**N-Acetylmuramic acid**

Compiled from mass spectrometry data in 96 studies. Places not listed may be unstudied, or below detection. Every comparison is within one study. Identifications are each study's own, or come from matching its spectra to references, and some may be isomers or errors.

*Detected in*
  feces (Mus musculus) — 22 studies
  feces (Homo sapiens) — 20 studies
  cecal contents (Mus musculus) — 7 studies
  colon contents (Mus musculus) — 5 studies
  rumen fluid (Bos taurus) — 4 studies
  cultured cells (Escherichia coli) — 2 studies
  cecal contents (Gallus gallus) — 2 studies
  intestinal contents (Mus musculus) — 2 studies
  rumen fluid (Bos grunniens) — 1 study
  rectal contents (Bos taurus) — 1 study
  feces (Bos taurus) — 1 study
  rumen fluid (Capra hircus) — 1 study
  feces (Capra hircus) — 1 study
  feces (Felis catus) — 1 study
  feces (Mus musculus with Rhizopus microsporus) — 1 study
  colonic contents (Mus musculus) — 1 study
  gut contents (Mus musculus) — 1 study
  rumen fluid (Ovis aries) — 1 study
  feces (Ovis aries) — 1 study
  cultured cells (Pseudomonas aeruginosa) — 1 study
  feces (Rattus norvegicus) — 1 study
  cecal content (Rattus norvegicus) — 1 study
  intestinal contents (Rattus norvegicus) — 1 study
  feces (Rhinolophus ferrumequinum) — 1 study
  cultured cells (Staphylococcus aureus) — 1 study
  cultured cells (Streptomyces ambofaciens) — 1 study
  cultured cells (Streptomyces clavuligerus) — 1 study
  cultured cells (Streptomyces coelicolor) — 1 study
  cultured cells (Streptomyces virginiae) — 1 study
  colon contents (Sus scrofa) — 1 study
  feces (Sus scrofa) — 1 study
  forest soil (microbial community) — 1 study
  supragingival dental plaque (microbial community with Homo sapiens) — 1 study
  seawater (microbial community) — 1 study

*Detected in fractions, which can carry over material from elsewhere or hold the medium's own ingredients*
  coral reef seawater, dissolved fraction (microbial community) — 2 studies
  cultured cells, extracellular vesicles (Alicyclobacillus acidoterrestris) — 1 study
  cultured cells, extracellular vesicles (Bacillus subtilis) — 1 study
  cultured cells, culture medium (Enterococcus faecalis) — 1 study
  cultured cells, outer membrane vesicles (Escherichia coli) — 1 study
  seawater, dissolved metabolites (Gorgonia ventalina) — 1 study
  cultured cells, outer membrane vesicles (Lactococcus lactis) — 1 study
  cultured cells, culture medium (Morganella morganii) — 1 study
  seawater, dissolved metabolites (Porites astreoides) — 1 study
  cultured cells, culture medium (Proteus mirabilis) — 1 study
  cultured cells, culture medium (Providencia stuartii) — 1 study
  seawater, dissolved metabolites (Pseudodiploria strigosa) — 1 study
  seawater, dissolved metabolites (Siderastrea siderea) — 1 study
  cultured cells, culture medium (Staphylococcus aureus) — 1 study
  cultured cells, culture medium (Thalassiosira pseudonana with Polaribacter dokdonensis) — 1 study
  seawater, dissolved fraction (microbial community) — 1 study
  sponge-associated seawater, dissolved organic matter (microbial community with Iotrochota birotulata) — 1 study
  sponge-associated seawater, dissolved organic matter (microbial community with Ircinia strobilina) — 1 study
  sponge-associated seawater, dissolved organic matter (microbial community with Niphates digitalis) — 1 study
  coral reef seawater, dissolved organic matter (microbial community) — 1 study
  seawater, dissolved metabolites (microbial community) — 1 study

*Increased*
  high vs low responders to metformin, in feces of people taking metformin: 2.3-fold (n=23)

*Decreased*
  Envigo (hyperparasitemia-susceptible) vs Jackson (resistant) vendor mice, in cecal content of 7-week-old female C57BL/6 mice: 2.8-fold (n=6)
  fumarate vs glucose as carbon source, in Escherichia coli K-12 cells grown in shake flasks: 1.6-fold (n=3)
  stationary phase (1 d) vs exponential phase, on glucose, in Escherichia coli K-12 cells grown in shake flasks: 6.6-fold (n=3)
  stationary phase (3 d) vs exponential phase, on glucose, in Escherichia coli K-12 cells grown in shake flasks: 30-fold (n=3)
  cefoperazone in drinking water vs clean water, in feces of mice: 4.4-fold (n=5)
  DSS-induced colitis vs healthy, in feces of mice: 11-fold (n=9)
  functional constipation vs healthy, in feces of adults: 2.5-fold (n=21)
  anemia of chronic renal failure vs healthy controls, in feces of adults: 3.5-fold (n=20)
  antibiotic treatment vs untreated, in feces of female C57BL/6J mice: 43-fold (n=8)
  Porites astreoides exudates vs seawater incubated without organisms, in dissolved metabolites solid-phase extracted from 0.2 µm-filtered Caribbean seawater after 8 h incubation in tanks: 3.2-fold (n=3)